# Hydrophilic metabolites in mature milk of Yangxiang pigs (Sus scrofa)

Mature milk, collected at least two weeks after farrowing, was taken from Yangxiang sows as part of a survey comparing human milk with the milk of twelve kinds of livestock. Polar small molecules were extracted with cold methanol, acetonitrile and water, which removes protein and some lipids, and were then profiled by hydrophilic-interaction liquid chromatography and mass spectrometry in positive ion mode.

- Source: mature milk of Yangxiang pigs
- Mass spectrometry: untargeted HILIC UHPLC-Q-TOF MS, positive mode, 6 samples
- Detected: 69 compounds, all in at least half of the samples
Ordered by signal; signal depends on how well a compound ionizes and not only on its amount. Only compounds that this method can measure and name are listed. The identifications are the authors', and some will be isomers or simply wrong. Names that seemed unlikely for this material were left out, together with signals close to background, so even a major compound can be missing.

- CAR 5:0
- Glycerophosphocholine
- CAR 2:0
- Creatine
- Betaine
- Creatinine
- Isobutyrylcarnitine
- CAR 3:0
- Lactose
- Pantothenic acid
- PC 16:0_18:2
- Nicotinamide
- CAR 4:0
- Pro-Leu
- UMP
- Thiamine
- CAR 6:0
- UDP-N-acetylglucosamine
- 1-Methyladenosine
- Urocanic acid
- Riboflavin
- 3-Hydroxyisovalerylcarnitine
- LacCer 18:1;O2/16:0
- 3-Hydroxybutyrylcarnitine
- Arginine
- PC 18:1_18:1
- SM 34:1;O2
- LPC 18:1
- Phenylalanine
- LPC 16:0
- GDP
- Histidine
- Guanine
- GMP
- Glycerophosphoethanolamine
- PE 16:0_18:2
- N6,N6,N6-Trimethyllysine
- Nicotinic acid
- CDP-choline
- Pro-Pro
- SM 18:1;O2/18:0
- LPC 18:0
- 5'-Methylthioadenosine
- SM 18:1;O2/24:1
- LPC 15:0
- myo-Inositol
- SM 18:1;O2/24:0
- LPC 14:0
- CAR 14:0
- Tyrosine
- PC 18:0_18:1
- Pyridoxal
- Tryptophan
- Pro-Hyp
- Cer 18:1;O2/16:0
- Glucose 1-phosphate
- Methionine
- Thiamine monophosphate
- ADMA
- SM 18:1;O2/22:0
- Glycerol 3-phosphate
- PS 18:0_18:1
- CAR 12:0
- SM 18:1;O2/18:1
- Asparagine
- DG 18:1_18:2
- DG 16:0_18:1
- CAR 8:0
- DG 18:0_18:2

A five-carbon acylcarnitine tops the list. Its exact isomer, isovaleryl or 2-methylbutyryl, cannot be told apart here. It is followed by glycerophosphocholine, acetylcarnitine, creatine, betaine and creatinine. Because ranks reflect positive-mode signal intensity, which depends on ionization efficiency, lactose appears lower than its abundance as the main milk sugar would suggest.